Title: Pyroglutamylvaline

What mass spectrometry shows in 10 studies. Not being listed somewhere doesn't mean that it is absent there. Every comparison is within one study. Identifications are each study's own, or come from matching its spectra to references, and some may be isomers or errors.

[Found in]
- feces (Homo sapiens); 3 studies
- seed (Amaranthus caudatus); 1 study
- seed (Amaranthus cruentus); 1 study
- seed (Amaranthus hypochondriacus); 1 study
- saliva (Homo sapiens); 1 study
- cecal contents (Mus musculus); 1 study
- gastrocnemius muscle (Mus musculus); 1 study
- brain (Mus musculus); 1 study
- liver (Mus musculus); 1 study
- colon contents (Sus scrofa); 1 study

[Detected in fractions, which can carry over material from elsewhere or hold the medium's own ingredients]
- leaf, nanovesicles (Eruca vesicaria subsp. sativa); 1 study
- hepatocytes, culture medium (Homo sapiens); 1 study
- cultured cells, culture medium (Rhizopus microsporus); 1 study